# Polar metabolites detected in shoots of unstressed Lotus uliginosus var. LE G27

Big trefoil (Lotus uliginosus, also called Lotus pedunculatus) is a forage legume adapted to wet, acidic soils. Shoots of control plants grown in soil for about a month without added salt were flash-frozen. Their polar extracts were then derivatized and profiled by GC-TOF mass spectrometry as part of a comparison of salt responses among Lotus species.

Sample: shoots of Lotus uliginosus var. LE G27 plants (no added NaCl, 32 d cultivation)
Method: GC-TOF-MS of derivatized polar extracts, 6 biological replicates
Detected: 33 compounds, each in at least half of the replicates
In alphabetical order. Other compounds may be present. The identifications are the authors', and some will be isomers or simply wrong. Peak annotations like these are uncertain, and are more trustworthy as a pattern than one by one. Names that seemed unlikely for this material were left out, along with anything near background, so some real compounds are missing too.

2-Isopropylmalic acid
4-Hydroxybenzoic acid
4-Hydroxycinnamic acid
4-O-Methyl-myo-inositol
Alanine
Azelaic acid
beta-Alanine
Catechin
Dehydroascorbic acid
Erythronic acid
Erythronolactone
Ferulic acid
Fructose
Fumaric acid
Galactaric acid
Galactinol
Galactonic acid
Glucaric acid
Gluconolactone
Glucose
Glyceric acid
Gulonic acid
Malonic acid
myo-Inositol
Oxalic acid
Palmitic acid
Proline
Putrescine
Raffinose
Threonic acid
Threonine
Trehalose
Uric acid

Catechin is detected, in line with the high content of condensed tannins for which big trefoil foliage is known. Proline, ononitol, galactinol and raffinose also appear. The signals are relative and do not indicate amounts.